## Head metabolites in redeye short-sleep mutant versus iso31 control Drosophila melanogaster

redeye is a mutation in a nicotinic acetylcholine receptor alpha subunit that makes flies sleep much less than normal. Mutant flies backcrossed into the iso31 background were compared with iso31 controls. Mated, mixed-sex adults about one to two weeks old were collected at mid-day, and pooled heads were profiled by untargeted LC-MS/MS.

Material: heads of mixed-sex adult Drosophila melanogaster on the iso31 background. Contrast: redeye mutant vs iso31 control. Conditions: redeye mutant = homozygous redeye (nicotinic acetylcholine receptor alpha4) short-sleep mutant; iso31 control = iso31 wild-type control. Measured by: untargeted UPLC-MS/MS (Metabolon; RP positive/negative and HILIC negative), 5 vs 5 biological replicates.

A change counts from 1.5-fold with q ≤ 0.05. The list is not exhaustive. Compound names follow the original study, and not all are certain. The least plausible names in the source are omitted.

Of 382 compounds tested, 39 were higher and 13 lower in “redeye mutant” than in “iso31 control”.

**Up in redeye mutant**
N-Acetylisoputreanine (tentative): 5.9x
CAR 16:1 (tentative): 5.8x
N1-Acetylspermidine or N8-Acetylspermidine: 3.6x
2-Isopropylmalic acid: 3.5x
N-Acetylarginine: 3.4x
2,3-Dihydroxyisovaleric acid: 3.2x
Cytosine: 3.1x
CAR 18:2 (tentative): 3x
trans-4-Hydroxyproline: 2.9x
2-Methylcitric acid: 2.7x
Gluconic acid: 2.6x
CAR 18:1: 2.5x
CAR 17:0 (tentative): 2.4x
gamma-Glu-Lys: 2.3x
Cys-Gly: 2.3x
N5-Acetylornithine: 2.3x
Methionine sulfoxide: 2.2x
gamma-Glu-Cys: 2.2x
Erythritol: 2.1x
2-Hydroxy-3-methylbutyric acid: 2.1x
Ribitol: 2x
Putrescine: 2x
Arabonic acid or Xylonic acid: 2x
Threonic acid: 1.9x
Ethylmalonic acid: 1.9x
3-Hydroxymyristic acid: 1.9x
CAR 16:0: 1.8x
Ribonic acid: 1.8x
Biotin: 1.8x
Erythronic acid (tentative): 1.8x
CAR 20:1 (tentative): 1.8x
Quinic acid: 1.8x
gamma-Glu-Met: 1.8x
Dehydroascorbic acid: 1.7x
Allantoin: 1.7x
gamma-Glu-Ala: 1.7x
Ornithine: 1.7x
Glutaric acid: 1.5x
N-Acetylmethionine sulfoxide: 1.5x

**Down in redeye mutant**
Adenine: 4x
Adenosine: 2.1x
LPC 18:3 (tentative): 2.1x
Hexose diphosphate: 2x
Glycerophosphoglycerol: 1.9x
Xanthosine 5'-monophosphate: 1.8x
Sarcosine: 1.7x
S-Adenosylhomocysteine: 1.7x
Glycerophosphoethanolamine: 1.6x
12,13-DiHOME: 1.6x
beta-Alanine: 1.6x
PG 16:0_16:1 (tentative): 1.6x
N-Acetylglucosaminylasparagine: 1.5x

Polyamine and ornithine metabolism stands out among the increases: putrescine, ornithine, N-acetylspermidine, N-acetylisoputreanine, N-acetylarginine and N5-acetylornithine are all higher in the mutant. Several acylcarnitines also rise, while adenine and adenosine fall. The mutant is a separate line compared with its background strain, so some differences could come from linked genetic background and not from sleep loss itself.